Polar metabolites and lysophospholipids in mouse liver, control group (HILIC positive mode)

Livers were taken from control mice in a study of how spirulina, a nutrient-dense microalga, affects diet-induced fatty liver disease through the gut microbiota. Liver pieces were extracted with cold methanol, acetonitrile and water, and the extract was profiled by untargeted hydrophilic-interaction LC-MS in positive ionization mode. This mode favours bases and choline-containing lipids, including quaternary amines and acylcarnitines.

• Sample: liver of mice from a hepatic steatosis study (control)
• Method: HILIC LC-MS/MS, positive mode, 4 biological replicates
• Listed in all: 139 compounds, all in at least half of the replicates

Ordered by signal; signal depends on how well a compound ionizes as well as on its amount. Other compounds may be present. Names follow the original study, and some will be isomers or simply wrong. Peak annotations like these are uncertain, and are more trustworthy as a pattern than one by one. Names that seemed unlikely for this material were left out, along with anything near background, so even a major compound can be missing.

| rank | compound |
| --- | --- |
| 1 | LPC 16:0 |
| 2 | LPC 18:2 |
| 3 | Glycerophosphocholine |
| 4 | Phosphocholine |
| 5 | Choline |
| 6 | Betaine |
| 7 | LPC 20:3 |
| 8 | PC 16:0_20:4 |
| 9 | LPC 16:1 |
| 10 | LPE 20:4 |
| 11 | Maltose |
| 12 | Thiamine |
| 13 | ADMA |
| 14 | Glutarylcarnitine |
| 15 | Lysine |
| 16 | PC 34:2 |
| 17 | LPC 18:0 |
| 18 | PC 18:0_20:4 |
| 19 | Sphingosine |
| 20 | PC 38:5 |
| 21 | Tyrosine |
| 22 | LPC 18:1 |
| 23 | Ornithine |
| 24 | CAR 2:0 |
| 25 | Glu-Ser |
| 26 | LPC 14:0 |
| 27 | 3-Methylglutarylcarnitine |
| 28 | CAR 4:0;OH |
| 29 | N6,N6,N6-Trimethyllysine |
| 30 | LPC 17:0 |
| 31 | LPS 20:4 |
| 32 | PE 18:0_20:3 |
| 33 | Dimethylglycine |
| 34 | CAR 18:1 |
| 35 | LPC O-16:0 |
| 36 | GABA |
| 37 | CAR 5:0 |
| 38 | His-Ile |
| 39 | SM 18:1;O2/18:0 |
| 40 | 3-Hydroxyisovalerylcarnitine |
| 41 | Gln-Leu |
| 42 | LPC O-18:1 |
| 43 | CAR 3:0 |
| 44 | Glu-Arg |
| 45 | Tryptophan |
| 46 | 5'-Methylthioadenosine |
| 47 | CAR 18:0 |
| 48 | SM 18:1;O2/24:1 |
| 49 | N1-Methyl-4-pyridone-3-carboxamide |
| 50 | LPC 22:6 |
| 51 | Lys-Ala |
| 52 | CAR 18:2 |
| 53 | Gly-Lys |
| 54 | Threonine |
| 55 | LPI 20:4 |
| 56 | GMP |
| 57 | SPB 18:0;O2 |
| 58 | Cer 18:0;O2/16:0 |
| 59 | LPI 18:0 |
| 60 | Gly-Arg |
| 61 | PE 18:0_18:2 |
| 62 | N2-Acetyllysine |
| 63 | Pro-Hyp |
| 64 | LPE 20:3 |
| 65 | Ile-Asn |
| 66 | 3-Methylhistidine |
| 67 | LPS 18:0 |
| 68 | CAR 4:0 |
| 69 | Hypotaurine |
| 70 | Ile-Gly |
| 71 | PC 18:0_18:2 |
| 72 | Palmitoylethanolamide |
| 73 | Ile-Pro |
| 74 | 4-Guanidinobutanoic acid |
| 75 | Sphingadienine |
| 76 | Phosphoethanolamine |
| 77 | Anserine |
| 78 | LPC 20:1 |
| 79 | Aspartic acid |
| 80 | CAR 16:1 |
| 81 | LPS 22:6 |
| 82 | Cysteine-glutathione disulfide |
| 83 | Thiamine monophosphate |
| 84 | PC 18:0_18:1 |
| 85 | LPE 18:0 |
| 86 | PC 34:3 |
| 87 | CAR 14:0 |
| 88 | PC 40:7 |
| 89 | SM 18:1;O2/18:1 |
| 90 | Met-Gly |
| 91 | S-Adenosylmethionine |
| 92 | LPC 18:3 |
| 93 | PE P-36:4 |
| 94 | CAR 12:0 |
| 95 | Riboflavin |
| 96 | gamma-Glu-Cys |
| 97 | 1-Methylhistamine |
| 98 | N-Acetylarginine |
| 99 | Ophthalmic acid |
| 100 | HexCer 18:1;O2/16:0 |
| 101 | Ile-Ala |
| 102 | Lys-Pro |
| 103 | His-Tyr |
| 104 | DG 18:2_18:2 |
| 105 | 1-Methylguanosine |
| 106 | LPI 18:1 |
| 107 | CAR 6:0 |
| 108 | Lys-Thr |
| 109 | LPE P-16:0 |
| 110 | Imidazoleacetic acid |
| 111 | 4-Hydroxyproline |
| 112 | LPC P-16:0 |
| 113 | Leu-Glu |
| 114 | Ala-Thr |
| 115 | His-Thr |
| 116 | Ergothioneine |
| 117 | LPS 18:1 |
| 118 | His-Glu |
| 119 | Leu-Lys |
| 120 | Lys-Leu |
| 121 | Argininosuccinic acid |
| 122 | His-Gly |
| 123 | CAR 10:0 |
| 124 | Pyridoxal |
| 125 | Guanidoacetic acid |
| 126 | PC 18:0_22:6 |
| 127 | CAR 14:1 |
| 128 | Lys-Asn |
| 129 | CAR 8:0 |
| 130 | Deoxyadenosine |
| 131 | Trigonelline |
| 132 | Pyridoxine |
| 133 | His-Ala |
| 134 | Guanine |
| 135 | His-Lys |
| 136 | Met-Ser |
| 137 | N6-Methyladenosine |
| 138 | N-Acetylputrescine |
| 139 | 1-Methylnicotinamide |

Choline metabolism dominates: lysophosphatidylcholines, glycerophosphocholine, phosphocholine, free choline and its oxidation product betaine are all near the top, reflecting the liver's central role in phosphatidylcholine turnover and one-carbon metabolism. A series of short- and long-chain acylcarnitines is also present, as expected for a tissue with active fatty acid oxidation.